Tyr-Arg

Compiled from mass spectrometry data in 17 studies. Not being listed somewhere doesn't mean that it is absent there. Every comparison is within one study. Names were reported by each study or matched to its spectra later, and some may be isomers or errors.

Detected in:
  feces (Mus musculus) — 2 studies
  fruiting body (Auricularia heimuer) — 1 study
  semen (Capra hircus) — 1 study
  seed (Chenopodium album) — 1 study
  seed (Chenopodium formosanum) — 1 study
  seed (Chenopodium quinoa) — 1 study
  cultured cells (Chlorella) — 1 study
  intestine (Eleutheronema tetradactylum) — 1 study
  hepatopancreas (Eriocheir sinensis) — 1 study
  cultured cells (Escherichia coli) — 1 study
  jejunal contents (Gallus gallus) — 1 study
  feces (Homo sapiens) — 1 study
  cecal contents (Mus musculus) — 1 study
  gut contents (Mus musculus) — 1 study
  cecal contents (Rattus norvegicus) — 1 study
  cultured cells (Staphylococcus aureus) — 1 study
  cultured cells (Streptomyces coelicolor) — 1 study

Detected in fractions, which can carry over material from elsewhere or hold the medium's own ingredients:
  cell suspension culture, soluble fraction (Arabidopsis thaliana) — 1 study